Title: Lipids and metabolites detected in human HL-60 leukemia cells by positive-mode LC-MS

HL-60 cells, a human acute myeloid leukemia line, were transduced with either a control shRNA or an shRNA against the circadian clock transcription factor BMAL1. Both were then exposed to RSL3, which blocks the antioxidant enzyme GPX4 and induces ferroptosis, an iron-dependent death driven by lipid peroxidation. Extracts were analysed by reverse-phase LC-MS in positive ion mode, and the names below were reported for all samples together, without amounts.

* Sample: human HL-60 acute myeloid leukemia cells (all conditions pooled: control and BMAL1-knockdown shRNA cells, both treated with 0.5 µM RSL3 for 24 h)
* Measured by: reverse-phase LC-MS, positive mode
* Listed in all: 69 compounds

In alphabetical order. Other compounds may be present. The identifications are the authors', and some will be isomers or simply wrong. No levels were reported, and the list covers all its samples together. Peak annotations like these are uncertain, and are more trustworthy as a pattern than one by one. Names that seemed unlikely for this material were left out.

* 1-Methylnicotinamide
* 5'-Methylthioadenosine
* Adenine
* Adenosine
* ADMA
* AMP
* Arginine
* Asparagine
* Betaine
* CAR 2:0
* Carnitine
* Cer 18:0;O2/18:0
* Cer 18:1;O2/20:0
* Cer 18:1;O2/24:1
* Creatinine
* dAMP
* Deoxyadenosine
* Deoxyinosine
* DG 16:0_16:0
* DG 16:0_18:1
* DG 18:1_18:1
* DG 18:1_18:2
* gamma-Glu-Glu
* Glutamic acid
* Glutamine
* Glutathione
* Glutathione disulfide
* Guanine
* Histidine
* Hypoxanthine
* Isoleucine
* LPC 14:0
* LPC 16:0
* LPC 17:0
* LPC 18:0
* LPC 18:1
* LPC 18:2
* LPC P-16:0
* Lysine
* MG 16:0
* MG 18:0
* MG 18:2
* N6-Acetyllysine
* NAD+
* Nicotinamide
* Pantothenic acid
* PC 16:0_16:0
* PC 16:0_18:0
* PC 18:0_22:6
* PC O-16:0/18:1
* PC P-18:0/20:4
* PE 16:0_18:1
* PE O-18:1_20:4
* Phenylalanine
* Pro-Gln
* Pro-Glu
* Pro-Gly
* Pro-Leu
* Pro-Pro
* Pro-Val
* Proline
* Pyroglutamic acid
* SM 18:1;O2/18:0
* SM 18:1;O2/18:1
* SM 18:1;O2/22:0
* SM 34:1;O2
* Thiamine
* Tyrosine
* Valine

Positive-mode detection captures lysophosphatidylcholines, phosphatidylcholines, diacylglycerols, monoacylglycerols and ceramides. Polar metabolites were also detected, among them carnitine and acetylcarnitine, NAD+, nicotinamide, and both reduced and oxidized glutathione. Several proline-containing dipeptides were identified as well.